## Nonadecanedioic acid

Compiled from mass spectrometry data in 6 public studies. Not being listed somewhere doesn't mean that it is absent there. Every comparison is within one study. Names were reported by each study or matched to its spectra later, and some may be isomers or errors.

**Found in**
blood serum (Mus musculus)  4 studies
blood plasma (Mus musculus)  1 study
blood serum (Rattus norvegicus)  1 study

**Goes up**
calorie restriction (fasted overnight) vs ad libitum feeding (not fasted) [blood serum of 87-week-old female C57BL/6J mice]: 1.7-fold (n=8)

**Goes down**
high-fat diet vs control diet, both Hi-MYC [blood serum of 24-week-old FVB mice]: 1.6-fold (n=6)